Title: Root exudate metabolites of rice overexpressing elephant grass PpPEPC1b versus wild type under low phosphate, negative-mode LC-MS

Rice (Zhonghua 11) was engineered to overexpress PpPEPC1b, a phosphoenolpyruvate carboxylase from elephant grass. This enzyme fixes bicarbonate onto phosphoenolpyruvate to make oxaloacetate, which feeds the synthesis of organic acids such as malate and citrate. Three independent overexpression lines and wild-type plants were grown hydroponically under phosphate deficiency for 40 days. Compounds released by the roots into water over a day in the dark were then compared by untargeted negative-mode LC-MS.

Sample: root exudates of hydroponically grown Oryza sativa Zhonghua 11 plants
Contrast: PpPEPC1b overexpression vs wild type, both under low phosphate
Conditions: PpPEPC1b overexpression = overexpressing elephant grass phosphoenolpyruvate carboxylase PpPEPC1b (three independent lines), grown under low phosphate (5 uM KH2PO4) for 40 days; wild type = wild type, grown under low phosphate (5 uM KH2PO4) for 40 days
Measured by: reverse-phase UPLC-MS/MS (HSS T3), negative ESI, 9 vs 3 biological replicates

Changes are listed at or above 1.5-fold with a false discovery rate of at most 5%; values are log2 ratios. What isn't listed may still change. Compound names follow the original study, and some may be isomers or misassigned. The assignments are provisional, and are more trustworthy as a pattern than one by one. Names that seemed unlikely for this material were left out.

Of 17 compounds compared, 5 were higher and 3 lower in “PpPEPC1b overexpression” than in “wild type”.

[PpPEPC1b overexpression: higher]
compound	log2_fold_change	same_direction_in
LPE 18:2	+1.4	9/9
Guanosine	+1.2	9/9
Azelaic acid	+1.0	9/9
Inosine	+0.9	9/9
Adenosine	+0.7	9/9

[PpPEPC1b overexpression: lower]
metabolite	log2_fold_change	same_direction_in
Phenylalanine	-1.5	9/9
Vanillic acid	-1.0	9/9
9,12,13-TriHOME	-0.7	9/9

The purine nucleosides guanosine, inosine and adenosine are higher in exudates of the overexpression lines, together with a lysophosphatidylethanolamine and azelaic acid. Phenylalanine, vanillic acid and the oxylipin 9,12,13-TriHOME are lower. The pattern is consistent across the three independent transgenic lines, which makes a single-line insertion effect unlikely.